Title: Untargeted positive-mode metabolite profile of plasma from healthy adults

Fasting morning blood plasma from healthy adult controls in a rheumatoid arthritis study was extracted with methanol and analysed by hydrophilic interaction liquid chromatography with tandem mass spectrometry in positive ion mode. Metabolites were named by matching their fragmentation spectra to a reference library.

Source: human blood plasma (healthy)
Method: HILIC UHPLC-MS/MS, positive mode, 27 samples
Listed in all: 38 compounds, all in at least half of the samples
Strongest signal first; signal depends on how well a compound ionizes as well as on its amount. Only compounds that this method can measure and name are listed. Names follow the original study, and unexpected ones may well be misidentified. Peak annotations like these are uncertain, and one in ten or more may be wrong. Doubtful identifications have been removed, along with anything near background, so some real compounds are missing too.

Choline
LPC 18:0
Phenylalanine
Histidine
Hypoxanthine
Trimethylamine N-oxide
ADMA
Creatine
N6,N6,N6-Trimethyllysine
Carnitine
2-Aminobutyric acid
Phenylacetylglutamine
Urea
Taurine
1-Methylhistidine
Threonine
1-Methylnicotinamide
N1-Methyl-2-pyridone-5-carboxamide
3-Methylhistidine
Dihydrouracil
Creatinine
Phosphocholine
Anthranilic acid
Alanine
4-Guanidinobutanoic acid
Pro-Gly
Urocanic acid
Glutamic acid
N-Acetylglutamine
Kynurenic acid
4-Pyridoxic acid
Serine
N4-Acetylcytidine
N6-Acetyllysine
N2-Acetyllysine
N2,N2-Dimethylguanosine
Adenosine
Glycerophosphocholine

Choline and lysophosphatidylcholine 18:0 dominate the signal, with phenylalanine, histidine, creatine and carnitine also prominent, as expected for positively charged polar compounds in plasma. Trimethylamine N-oxide and phenylacetylglutamine reflect gut-microbial metabolism of dietary choline and phenylalanine.